# Breast milk metabolome of Haitian women with and without HIV

Whole breast milk was collected once during the first six months of lactation from women in Haiti. One group had HIV, was on antiretroviral therapy, and had infants who stayed HIV-negative; the other group did not have HIV. HIV infection causes chronic inflammation and type I interferon signalling even when the virus is suppressed, and this can alter host metabolism, including the breakdown of tryptophan. The milk was profiled by untargeted liquid chromatography–mass spectrometry.

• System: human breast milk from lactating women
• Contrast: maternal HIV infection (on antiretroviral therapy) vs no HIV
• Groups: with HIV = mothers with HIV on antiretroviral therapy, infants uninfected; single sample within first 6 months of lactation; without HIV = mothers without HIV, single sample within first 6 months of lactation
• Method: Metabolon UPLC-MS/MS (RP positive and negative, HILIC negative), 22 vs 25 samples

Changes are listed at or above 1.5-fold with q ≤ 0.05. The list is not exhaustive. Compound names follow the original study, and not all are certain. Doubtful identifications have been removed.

Of 575 compounds compared, 1 was higher and none lower in “with HIV” than in “without HIV”.

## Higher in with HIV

| Compound | Fold | Consistent replicates |
| --- | --- | --- |
| Cytosine | 1.8× | 22/22 |

Cytosine, a pyrimidine nucleobase, stands out as higher in milk from women with HIV. All the women with HIV were taking antiretroviral drugs, so infection and treatment cannot be separated in this comparison.